## alpha-Terpineol

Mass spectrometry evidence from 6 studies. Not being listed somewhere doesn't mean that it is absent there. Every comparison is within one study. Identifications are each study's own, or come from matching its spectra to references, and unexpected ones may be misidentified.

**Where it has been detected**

- berry (Vitis vinifera)	3 studies
- bud (Lycium barbarum)	1 study
- wine (Vitis vinifera with Saccharomyces cerevisiae)	1 study

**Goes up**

- water deficit vs irrigated, 93 days after anthesis (harvest), in berries of field-grown Vitis vinifera cv. Tocai Friulano grapevines: 6.1x (n=3)
- EL38 (ripe) vs EL35 berries, cultivar Italia, in berry juice of Vitis vinifera table grapes (free and glycoside-bound terpenes combined): 17x (n=3)
- EL36 vs EL35 berries, cultivar Xiangfei, in berry juice of Vitis vinifera table grapes (free and glycoside-bound terpenes combined): 11x (n=3)
- EL38 (ripe) vs EL35 berries, cultivar Xiangfei, in berry juice of Vitis vinifera table grapes (free and glycoside-bound terpenes combined): 14x (n=3)
- EL36 vs EL35 berries, cultivar Zaomeiguixiang, in berry juice of Vitis vinifera table grapes (free and glycoside-bound terpenes combined): 1.7x (n=3)
- deficit irrigation vs full irrigation of Tocai Friulano vines, in wine microvinified from Vitis vinifera cv. Tocai Friulano grapes: 1.7x (n=7)

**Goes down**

- cultivar Zaomeiguixiang vs Italia, ripe berries (EL38), in berry juice of Vitis vinifera table grapes (free and glycoside-bound terpenes combined): 2.4x (n=3)
- P. betle 'melayu' vs 'india' variant, in leaf essential oil of Piper betle: 110x (n=6)